# TG 15:0_16:0_18:2

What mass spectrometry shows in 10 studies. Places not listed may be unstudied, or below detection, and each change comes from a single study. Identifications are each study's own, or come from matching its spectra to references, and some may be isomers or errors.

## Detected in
* blood plasma (Homo sapiens)	3 studies
* heart (Mus musculus)	2 studies
* blood plasma (Mus musculus)	2 studies
* gingiva (Homo sapiens)	1 study
* liver (Mus musculus)	1 study
* backfat (Sus scrofa)	1 study

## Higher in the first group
* 30% DDGS diet vs control diet, in backfat of finishing pigs: 1.5x (n=6)